Leaf metabolites of the Arabidopsis thaliana ino80 chromatin-remodelling mutant versus wild type before Botrytis cinerea infection

INO80 is a nuclear ATP-dependent chromatin remodeller that repositions nucleosomes and so shapes gene expression. Arabidopsis plants lacking functional INO80 are less susceptible to the necrotrophic grey mould fungus Botrytis cinerea. Here leaves of 5–6-week-old ino80 mutant and wild-type plants, both taken at the moment of spore inoculation, were compared by untargeted reverse-phase LC-MS/MS in negative ion mode.

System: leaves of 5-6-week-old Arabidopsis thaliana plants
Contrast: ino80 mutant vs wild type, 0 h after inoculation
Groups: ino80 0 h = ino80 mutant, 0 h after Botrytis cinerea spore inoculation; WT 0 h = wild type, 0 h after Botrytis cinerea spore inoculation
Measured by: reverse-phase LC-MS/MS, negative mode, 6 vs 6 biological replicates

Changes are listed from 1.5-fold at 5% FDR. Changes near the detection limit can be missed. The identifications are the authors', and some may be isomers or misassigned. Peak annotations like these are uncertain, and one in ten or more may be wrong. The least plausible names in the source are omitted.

Of 38 compounds compared, 14 were higher and 2 lower in “ino80 0 h” than in “WT 0 h”.

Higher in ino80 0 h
Compound	Fold change	q
dinor-OPDA	4.4×	3e-06
Indole-3-carbonyl glucoside	2.6×	8e-10
Caffeic acid	2.2×	1e-06
12-Sulfooxy-9,10-dihydrojasmonic acid	2.2×	6e-08
2-Isopropylmalic acid	2×	4e-06
13-HOTrE	2×	5e-06
4-Hydroxybenzoic acid glucoside	1.9×	1e-07
4-Methoxyglucobrassicin	1.8×	6e-08
N-Acetylglutamic acid	1.7×	1e-06
1-O-Sinapoyl-beta-D-glucose	1.7×	1e-07
Phe-Ile	1.7×	6e-06
Ser-Phe	1.6×	2e-06
Glucoalyssin	1.5×	0.008
Leu-Glu	1.5×	3e-05

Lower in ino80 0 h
Molecule	Fold change	q
11-Hydroxyjasmonic acid glucoside	2.1×	6e-08
Malic acid	1.7×	4e-07

Several oxylipins of the jasmonate pathway are higher in the mutant before any infection: dinor-OPDA, 12-sulfooxy-dihydrojasmonic acid and 13-HOTrE. Indolic defence compounds (indole-3-carbonyl glucoside, 4-methoxyglucobrassicin) are also higher. By contrast, 11-hydroxyjasmonic acid glucoside is lower, so not every jasmonate derivative moves in the same direction.